## Spent-medium amino acids of a second coevolved Saccharomyces cerevisiae isolate versus the parental strain

Yeast engineered to require riboflavin (RIB4 and RIB5 deleted) was evolved in obligate co-culture with Lactiplantibacillus plantarum, which supplied the vitamin. Yeast clones isolated after coevolution were grown alone. A panel of amino acids left in or released into their medium was measured by HILIC LC-MS.

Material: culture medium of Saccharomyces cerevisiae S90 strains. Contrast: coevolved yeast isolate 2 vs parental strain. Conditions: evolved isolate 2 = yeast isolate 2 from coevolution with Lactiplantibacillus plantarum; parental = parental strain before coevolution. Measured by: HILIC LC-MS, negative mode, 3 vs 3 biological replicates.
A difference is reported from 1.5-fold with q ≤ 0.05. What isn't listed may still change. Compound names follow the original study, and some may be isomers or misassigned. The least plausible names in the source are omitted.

Of 6 compounds compared, 1 was higher and 1 lower in “evolved isolate 2” than in “parental”.

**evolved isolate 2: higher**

| Name | Fold | Consistent replicates | q |
| --- | --- | --- | --- |
| Glutamic acid | 2.6-fold | 3/3 | 2e-05 |

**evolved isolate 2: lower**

| Molecule | Fold | Consistent replicates | q |
| --- | --- | --- | --- |
| Glutamine | 2.9-fold | 3/3 | 0.0002 |

Glutamate is higher and glutamine is lower in this isolate's medium. The same pair of changes, of similar size, is seen in the other coevolved yeast isolates.